# Metabolite changes in human Hep-G2 cells after 2 h of simvastatin (reversed-phase, positive mode)

Hep-G2 human hepatoblastoma cells were treated for 2 h with 43.0 µM simvastatin, a concentration chosen to be just subtoxic, or with the DMSO vehicle. Simvastatin is a lipophilic statin that inhibits HMG-CoA reductase in the mevalonate pathway. Cell extracts were measured by reversed-phase LC-MS in positive ion mode.

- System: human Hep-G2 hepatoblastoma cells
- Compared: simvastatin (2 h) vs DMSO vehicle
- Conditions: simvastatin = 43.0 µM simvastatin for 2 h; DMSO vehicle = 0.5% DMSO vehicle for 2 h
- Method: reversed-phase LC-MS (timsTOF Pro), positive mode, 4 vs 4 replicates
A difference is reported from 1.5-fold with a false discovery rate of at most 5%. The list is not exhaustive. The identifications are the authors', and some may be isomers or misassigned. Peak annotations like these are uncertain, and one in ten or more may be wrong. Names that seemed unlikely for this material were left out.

Of 75 compounds compared, 7 were higher and 8 lower in “simvastatin” than in “DMSO vehicle”.

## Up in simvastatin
molecule	fold	same direction in
CAR 18:1	4.9x	4/4
CAR 16:0	3.4x	4/4
CAR 14:0	2.5x	4/4
CAR 2:0	2.5x	4/4
CAR 3:0	1.9x	4/4
CAR 6:0	1.8x	4/4
Glycerophosphocholine	1.5x	4/4

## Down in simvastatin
name	fold	same direction in
LPE 16:0	5.6x	4/4
LPE 18:0	4.5x	4/4
LPE 18:1	2.7x	4/4
LPC 14:0	2.6x	4/4
LPC 15:0	2.6x	4/4
LPC 16:0	2.1x	4/4
LPC 18:2	1.9x	4/4
LPE 16:1	1.6x	4/4

Lysophosphatidylethanolamines and lysophosphatidylcholines fall together, with LPE 16:0 and 18:0 dropping most, while acylcarnitines rise and glycerophosphocholine increases slightly. The overall pattern of change is shared with several other toxicants in the same study.